## Escherichia coli BW25113 metabolite pools after three days in stationary phase versus exponential growth on glucose

Escherichia coli K-12 strain BW25113 was grown in M9 minimal glucose medium and sampled either during exponential growth or 72 hours into stationary phase. Prolonged stationary phase involves nutrient exhaustion, arrest of biosynthesis and degradation of cellular macromolecules. Metabolites were quantified by targeted HILIC LC-MS/MS against a 13C-labelled E. coli extract.

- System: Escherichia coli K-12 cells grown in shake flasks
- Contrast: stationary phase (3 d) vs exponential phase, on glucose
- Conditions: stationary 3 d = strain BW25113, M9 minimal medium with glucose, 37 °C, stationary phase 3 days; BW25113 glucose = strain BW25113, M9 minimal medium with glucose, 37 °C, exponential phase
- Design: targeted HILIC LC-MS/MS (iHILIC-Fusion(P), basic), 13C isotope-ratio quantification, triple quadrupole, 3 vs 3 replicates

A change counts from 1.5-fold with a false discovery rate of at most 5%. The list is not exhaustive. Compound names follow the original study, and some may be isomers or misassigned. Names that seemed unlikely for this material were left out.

Of 74 compounds compared, 30 were higher and 27 lower in “stationary 3 d” than in “BW25113 glucose”.

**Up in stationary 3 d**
compound	fold change
Pyridoxamine	440×
Hypoxanthine	400×
Adenosine	200×
Pantothenic acid	150×
Xanthosine 5'-monophosphate	98×
Adenine	92×
Riboflavin	59×
Cadaverine	58×
Xanthosine	44×
Lysine	27×
7,8-Dihydropteroic acid	26×
Leucine or Isoleucine	22×
Phenylalanine	19×
N-Acetylputrescine	17×
Orotic acid	15×
Cytosine	14×
2,3-Dihydroxy-3-methylvaleric acid	13×
Methionine	12×
Inosine	12×
Guanine	12×
Histidine	9.1×
dCMP	8.9×
Ketoleucine	8.2×
gamma-Glu-Cys	5.1×
UDP-N-acetylmuramoyl-L-alanine	3.9×
dUMP	3.2×
N-Succinylglutamic acid	3×
Arginine	2.5×
5'-Methylthioadenosine	2.4×
Dihydroorotic acid	1.7×

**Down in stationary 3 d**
metabolite	fold change
UDP-glucose	460×
Glutamine	160×
5-Aminoimidazole ribonucleotide	150×
Glutamic acid	41×
Diaminopimelic acid	18×
Glucosamine phosphate	15×
UDP-N-acetylglucosamine	14×
Histidinol	12×
Malic acid	10×
Glutathione	6.5×
Isopentenyl pyrophosphate or Dimethylallyl pyrophosphate	6×
Asparagine	5.8×
Aspartic acid	4.7×
Pentose phosphate	4×
N-Acetylglucosamine phosphate	3.3×
Homoserine	3.2×
Alanine	3×
Glycineamideribotide	2.8×
Deoxyribose phosphate	2.7×
dTDP	2.5×
Serine	2.5×
2-Formamido-N1-(5-phosphoribosyl)acetamidine	2.4×
Ornithine	2×
Proline	2×
Glycine	1.9×
SAICAR	1.9×
Sedoheptulose 7-phosphate	1.8×

Nucleosides and nucleobases such as hypoxanthine, adenosine, adenine and xanthosine are strongly raised, as are pyridoxamine and pantothenate. UDP-glucose, glutamine, glutamate and the cell-wall precursor UDP-N-acetylglucosamine drop sharply.